Polar cationic plasma metabolites across time and metformin treatment in mouse experimental autoimmune myocarditis

Male BALB/c mice were immunized with a cardiac myosin peptide to induce autoimmune myocarditis. From the first immunization they were gavaged three times a week with either water or metformin (200 mg/kg), an antidiabetic biguanide that also has anti-inflammatory effects. Separate groups of mice gave plasma on day 10 (vehicle only), day 14 or day 21. Day 21 is around the peak of cardiac inflammation in this model.

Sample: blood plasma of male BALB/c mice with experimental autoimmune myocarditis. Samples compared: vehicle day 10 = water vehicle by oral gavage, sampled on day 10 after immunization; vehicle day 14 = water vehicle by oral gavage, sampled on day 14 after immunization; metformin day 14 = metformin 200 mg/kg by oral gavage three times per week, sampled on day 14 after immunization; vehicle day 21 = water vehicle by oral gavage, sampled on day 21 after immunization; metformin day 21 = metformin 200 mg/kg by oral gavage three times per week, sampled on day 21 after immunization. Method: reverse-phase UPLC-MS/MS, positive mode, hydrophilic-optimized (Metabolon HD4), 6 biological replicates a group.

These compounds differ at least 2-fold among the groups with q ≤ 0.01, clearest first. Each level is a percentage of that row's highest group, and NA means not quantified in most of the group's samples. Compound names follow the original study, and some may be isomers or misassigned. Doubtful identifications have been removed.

2-Pyrrolidinone: vehicle day 10 = 12, vehicle day 14 = 13, metformin day 14 = 10, vehicle day 21 = 100, metformin day 21 = 11; gamma-Glutamyl-2-aminobutyric acid: vehicle day 10 = 61, vehicle day 14 = 74, metformin day 14 = 21, vehicle day 21 = 100, metformin day 21 = 34; 1-(3-Aminopropyl)-2-pyrrolidone: vehicle day 10 = 22, vehicle day 14 = 37, metformin day 14 = 31, vehicle day 21 = 100, metformin day 21 = 42; 1-Methylnicotinamide: vehicle day 10 = 82, vehicle day 14 = 52, metformin day 14 = 100, vehicle day 21 = 28, metformin day 21 = 37; Ophthalmic acid: vehicle day 10 = 69, vehicle day 14 = 61, metformin day 14 = 26, vehicle day 21 = 100, metformin day 21 = 66; Pro-Pro: vehicle day 10 = 100, vehicle day 14 = 92, metformin day 14 = 80, vehicle day 21 = 43, metformin day 21 = 57; Nicotinamide N-oxide: vehicle day 10 = 31, vehicle day 14 = 72, metformin day 14 = 75, vehicle day 21 = 100, metformin day 21 = 98; Cysteinylglycine disulfide (tentative): vehicle day 10 = 98, vehicle day 14 = 75, metformin day 14 = 100, vehicle day 21 = 43, metformin day 21 = 62; Phosphoenolpyruvic acid: vehicle day 10 = 83, vehicle day 14 = 50, metformin day 14 = 40, vehicle day 21 = 100, metformin day 21 = 49; 3-Ureidopropionic acid: vehicle day 10 = 100, vehicle day 14 = 100, metformin day 14 = 47, vehicle day 21 = 59, metformin day 21 = 41; Gly-Pro: vehicle day 10 = 77, vehicle day 14 = 100, metformin day 14 = 73, vehicle day 21 = 42, metformin day 21 = 48; Oxindole: vehicle day 10 = 75, vehicle day 14 = 100, metformin day 14 = 69, vehicle day 21 = 41, metformin day 21 = 91; Adenine: vehicle day 10 = 100, vehicle day 14 = 87, metformin day 14 = 66, vehicle day 21 = 54, metformin day 21 = 46; CAR 3:0: vehicle day 10 = 100, vehicle day 14 = 70, metformin day 14 = 46, vehicle day 21 = 81, metformin day 21 = 61; 4-Guanidinobutanoic acid: vehicle day 10 = 100, vehicle day 14 = 88, metformin day 14 = 63, vehicle day 21 = 48, metformin day 21 = 49.

2-Pyrrolidinone and the related 1-(3-aminopropyl)-2-pyrrolidone are highest in vehicle-treated mice on day 21 and much lower in metformin-treated mice on the same day; both can arise from polyamine breakdown. Gamma-glutamyl-2-aminobutyrate and ophthalmic acid are lowest in metformin-treated mice on day 14. 1-Methylnicotinamide is highest in that group and falls by day 21.